## Negative-mode metabolite profile of serum from postmenopausal women with endometrial cancer

Serum was collected from postmenopausal patients with endometrial cancer, some of whom also had metabolic syndrome (abdominal obesity, hyperglycaemia, hypertension and dyslipidaemia together). Patients with and without metabolic syndrome are pooled here. Metabolites were extracted by methanol protein precipitation and profiled by reverse-phase liquid chromatography–mass spectrometry in negative ion mode, then annotated by accurate mass and retention time.

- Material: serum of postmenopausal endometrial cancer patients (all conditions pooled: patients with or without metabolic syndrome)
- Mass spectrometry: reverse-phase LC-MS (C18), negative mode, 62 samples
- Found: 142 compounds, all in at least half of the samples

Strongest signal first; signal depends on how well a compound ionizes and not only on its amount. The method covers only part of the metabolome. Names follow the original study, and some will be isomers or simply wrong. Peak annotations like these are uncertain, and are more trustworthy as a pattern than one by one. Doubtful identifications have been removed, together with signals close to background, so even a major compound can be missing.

- FA 18:1
- Palmitic acid
- Stearic acid
- Linoleic acid
- Lactic acid
- Myristic acid
- Palmitoleic acid or Gaidic acid
- Arachidonic acid
- alpha-Linolenic acid
- Heptadecanoic acid
- FA 20:1
- Citric acid
- Sulfate
- FA 20:2
- Phosphate
- 3-Hydroxybutyric acid
- Valine
- Threonic acid
- Hexose
- Docosahexaenoic acid
- FA 20:3
- Phenol sulfate
- LPE 18:0
- Glutamic acid
- Uric acid
- FA 22:5
- LPE 16:0
- Tryptophan
- Ketoleucine
- Malic acid
- Lauric acid
- LPE 18:2
- LPE 20:4
- FA 17:1
- 16-Hydroxyhexadecanoic acid
- Pentadecanoic acid
- Proline
- Phenylalanine
- Glutamine
- Dehydroepiandrosterone sulfate
- LPI 18:0
- FA 19:1
- LPE 18:1
- Alanine
- LPE 22:6
- Pyroglutamic acid
- Tyrosine
- LPI 20:4
- Phe-Phe
- 2-Oxoglutaric acid
- p-Cresol sulfate
- Aspartic acid
- Gluconic acid
- Pyruvic acid
- Histidine
- Taurine
- Creatinine
- cis-Aconitic acid
- Cholesterol sulfate
- Uridine
- 3-Hydroxyisovaleric acid
- Lysine
- Threonine
- Glycochenodeoxycholic acid or Glycoursodeoxycholic acid
- EPA
- Nonanoic acid
- Arabinonic acid
- LPI 18:2
- Capric acid
- Succinic acid
- Glucuronic acid
- Pentose
- Glyceric acid
- FA 22:1	seen in 60 of 62
- 2-Aminobutyric acid
- Serine
- Hydroxyphenyllactic acid
- 5,6-EpETrE or 5-HETE
- Indoxyl sulfate
- Ornithine
- LPI 16:0
- Bilirubin
- 2-Hydroxyglutaric acid
- Itaconic acid
- 3,4-Dihydroxyphenylacetic acid
- Xanthine
- trans-4-Hydroxyproline
- FA 22:2
- LPA 16:1
- LPE 20:3
- LPE 22:5
- Glycerol 3-phosphate
- FA 24:4
- Glucaric acid
- Cortisol
- 2-Methylbutyric acid
- FA 13:0
- Ascorbic acid
- Asparagine
- N-Acetylaspartic acid
- Inosine
- gamma-Glu-Gly
- Protocatechuic acid
- Creatine
- Stearidonic acid
- Hippuric acid
- Pipecolic acid	seen in 61 of 62
- 4-Pyridoxic acid
- Pantothenic acid
- FA 26:1
- 2-Aminoadipic acid
- LPC 16:0
- Cystine
- LPE 22:4
- Undecanoic acid
- LPE 17:0
- Ile-Phe or Phe-Ile
- Gly-Val
- 3-Hydroxydecanoic acid
- Arabitol or Ribitol or Xylitol
- LPS 18:0	seen in 60 of 62
- Asp-Phe	seen in 61 of 62
- Hydrocinnamic acid	seen in 60 of 62
- Indole-3-acetic acid
- Indoleacrylic acid
- Glycocholic acid
- Taurochenodeoxycholic acid	seen in 57 of 62
- LPE 20:5
- LPE 18:3
- Cholic acid or Muricholic acid
- Phenyllactic acid
- N-Acetylleucine
- Hexadecanedioic acid
- Gluconolactone
- Biliverdin
- Tetradecanedioic acid
- Hydroxyoctanoic acid
- Gly-Asp
- Quinic acid
- Asn-Val	seen in 61 of 62
- Indole-3-propionic acid	seen in 59 of 62
- Ala-Leu	seen in 43 of 62

Free long-chain fatty acids lead the ranking, with an 18:1 species first, followed by palmitic, stearic and linoleic acids. This reflects in part how readily carboxylic acids ionize in negative mode. Further down are lactate, citric acid cycle intermediates, lysophosphatidylethanolamines and host sulfate conjugates of gut-microbial metabolites such as phenol sulfate and p-cresol sulfate.